Ethanolamine plasmalogen species in mouse liver

Mouse livers from wild-type and Cox14 M19I mutant C57BL/6N animals were extracted under neutral conditions and analysed by direct-infusion tandem mass spectrometry to identify ethanolamine plasmalogens. These are phosphatidylethanolamines with a vinyl-ether-linked chain at the sn-1 position. COX14 supports translation of the complex IV subunit COX1, and the mutation models a human complex IV deficiency.

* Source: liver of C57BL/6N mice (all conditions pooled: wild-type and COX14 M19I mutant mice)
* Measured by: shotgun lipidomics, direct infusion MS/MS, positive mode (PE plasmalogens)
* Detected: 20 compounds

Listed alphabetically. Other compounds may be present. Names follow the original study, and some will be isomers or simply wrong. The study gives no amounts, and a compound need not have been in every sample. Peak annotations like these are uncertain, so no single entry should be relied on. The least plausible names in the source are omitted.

* PE P-16:0/16:1
* PE P-16:0/18:1
* PE P-16:0/18:2
* PE P-16:0/20:3
* PE P-16:0/20:4
* PE P-16:0/22:4
* PE P-16:0/22:5
* PE P-16:0/22:6
* PE P-18:0/18:1
* PE P-18:0/18:2
* PE P-18:0/20:3
* PE P-18:0/20:4
* PE P-18:0/22:4
* PE P-18:0/22:5
* PE P-18:0/22:6
* PE P-18:1/16:0
* PE P-18:1/18:1
* PE P-18:1/18:2
* PE P-18:1/20:4
* PE P-18:1/22:6

The sn-1 vinyl-ether chains detected are 16:0, 18:0 and 18:1. At sn-2 the species mostly carry polyunsaturated acyl chains such as 20:4, 22:5 and 22:6.